**Metabolites in rumen fluid of lactating Holstein cows in spring (positive-mode LC-MS)**

Lactating Holstein cows of about 41 months were sampled in April, outside the hot season. Rumen fluid was collected by oral stomach tube, filtered through gauze and frozen. It was then extracted in cold methanol and analysed by untargeted reverse-phase LC-MS in positive ion mode. Most rumen metabolites arise from microbial fermentation of the feed.

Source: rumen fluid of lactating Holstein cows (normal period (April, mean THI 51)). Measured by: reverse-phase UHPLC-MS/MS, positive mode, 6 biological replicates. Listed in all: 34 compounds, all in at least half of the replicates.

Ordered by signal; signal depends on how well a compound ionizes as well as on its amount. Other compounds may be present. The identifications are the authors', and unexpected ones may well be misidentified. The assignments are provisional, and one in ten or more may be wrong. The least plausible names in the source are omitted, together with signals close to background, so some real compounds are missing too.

1. Hypoxanthine
2. Tryptophan
3. Leu-Pro
4. Betaine
5. Sphinganine
6. Nicotinic acid
7. Pantothenic acid
8. Pipecolic acid
9. MG 18:1
10. Val-Pro
11. Maltose
12. Adenine
13. Equol
14. Ala-Ile
15. Guanine
16. Indolelactic acid
17. 3-Methylindole
18. Riboflavin
19. Sphingosine
20. MG 18:0
21. Adenosine
22. Thiamine
23. Asp-Phe
24. Deoxyadenosine
25. Cytidine
26. Choline
27. Asp-Glu
28. CMP
29. CAR 3:0
30. CAR 2:0
31. CAR 18:0
32. CAR 16:0
33. CAR 18:1
34. CAR 10:0

Hypoxanthine dominates the list, and other purines and nucleosides are also present, reflecting breakdown of microbial nucleic acids. Tryptophan and its microbial derivatives indolelactic acid and 3-methylindole are detected, as are equol, formed by gut microbes from plant isoflavones, and several B vitamins that rumen microbes synthesize.